TG 18:1_26:0

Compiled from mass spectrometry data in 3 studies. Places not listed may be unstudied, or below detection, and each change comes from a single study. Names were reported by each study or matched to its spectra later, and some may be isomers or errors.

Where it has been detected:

- blood serum (Homo sapiens) | 1 study
- blood plasma (Homo sapiens) | 1 study
- breast cancer cell lines (Homo sapiens) | 1 study

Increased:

- EDTA blood plasma of adults | 6-month convalescence vs acute COVID-19 | 2.3× (n=117)

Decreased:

- EDTA blood plasma of adults | acute COVID-19 (at hospital admission) vs healthy controls | 2× (n=28)